== Metabolite changes in human Hep-G2 cells after 2 h of antimycin A (reversed-phase, positive mode) ==

Hep-G2 human hepatoblastoma cells were exposed for 2 h to 94.4 µM antimycin A, a concentration chosen to be just subtoxic, or to the DMSO vehicle. Antimycin A inhibits complex III of the respiratory chain, stopping mitochondrial electron transport. Cell extracts were analysed by reversed-phase LC-MS in positive ion mode.

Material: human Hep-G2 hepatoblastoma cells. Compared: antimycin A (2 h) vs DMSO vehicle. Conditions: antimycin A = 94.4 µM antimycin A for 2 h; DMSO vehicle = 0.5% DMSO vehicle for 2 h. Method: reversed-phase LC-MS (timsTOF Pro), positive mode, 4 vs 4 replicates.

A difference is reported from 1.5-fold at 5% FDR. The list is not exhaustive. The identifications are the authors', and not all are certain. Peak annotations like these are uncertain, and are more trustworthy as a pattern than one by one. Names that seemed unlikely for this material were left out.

Of 80 compounds tested, 17 were higher and 8 lower in “antimycin A” than in “DMSO vehicle”.

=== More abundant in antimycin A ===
  CAR 18:1 [16x, 4/4 agree]
  CDP-choline [11x, 4/4 agree]
  CAR 16:0 [7.2x, 4/4 agree]
  Glu-Phe [5.5x, 4/4 agree]
  2-Methylbutyrylcarnitine [4.9x, 4/4 agree]
  gamma-Glu-Leu [4.8x, 4/4 agree]
  Glu-Tyr [4.5x, 4/4 agree]
  Met-Glu [3.6x, 4/4 agree]
  Sphinganine [3.4x, 4/4 agree]
  CAR 14:0 [3.2x, 4/4 agree]
  Hydroxyindoleacetic acid [3.1x, 4/4 agree]
  Arginine [2.9x, 4/4 agree]
  S-Adenosylmethionine [2.7x, 3/3 agree]
  CAR 6:0 [2.5x, 4/4 agree]
  CAR 2:0 [2x, 4/4 agree]
  1-Methyladenosine [1.9x, 4/4 agree]

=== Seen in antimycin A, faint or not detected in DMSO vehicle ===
  Antimycin A [4/4 replicates]

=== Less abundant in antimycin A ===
  MG 18:1 [2.1x, 4/4 agree]
  MG 16:0 [2x, 4/4 agree]
  LPC 14:0 [1.8x, 4/4 agree]
  UDP [1.7x, 4/4 agree]
  LPE 18:0 [1.7x, 4/4 agree]
  LPC 15:0 [1.6x, 4/4 agree]
  LPE 16:0 [1.6x, 4/4 agree]
  Leu-Glu [1.5x, 4/4 agree]

Oleoyl- and palmitoylcarnitine rise strongly, as does CDP-choline, an intermediate of phosphatidylcholine synthesis. Several gamma-glutamyl and glutamyl dipeptides (Glu-Phe, gamma-Glu-Leu, Glu-Tyr) also increase, while monoacylglycerols and some lysophospholipids decrease. Antimycin A itself is detected only in treated cells.